# Gln-Lys

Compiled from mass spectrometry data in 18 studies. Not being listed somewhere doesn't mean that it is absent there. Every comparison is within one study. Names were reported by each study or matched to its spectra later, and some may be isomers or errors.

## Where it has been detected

feces (Homo sapiens) [4 studies]
liver (Mus musculus) [2 studies]
jejunal contents (Bos taurus) [1 study]
hindgut (Cyprinus carpio) [1 study]
hindgut (Cyprinus carpio with Aeromonas hydrophila) [1 study]
liver (Eleutheronema tetradactylum) [1 study]
cecal contents (Gallus gallus) [1 study]
leaf (Glycine max) [1 study]
root (Glycine max) [1 study]
seed (Glycine max) [1 study]
stem (Glycine max) [1 study]
left atrial appendage (Homo sapiens) [1 study]
cultured cells (Komagataella phaffii) [1 study]
colon contents (Mus musculus) [1 study]
feces (Mus musculus) [1 study]
intestinal contents (Mus musculus) [1 study]
intestinal contents (Mus musculus with Escherichia coli) [1 study]
stomach (Mus musculus) [1 study]

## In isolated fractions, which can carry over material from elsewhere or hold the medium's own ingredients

cultured cells, culture medium (Enterococcus faecium) [1 study]

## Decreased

liver of male ICR mice; tetracycline vs saline: 2.1-fold (n=7)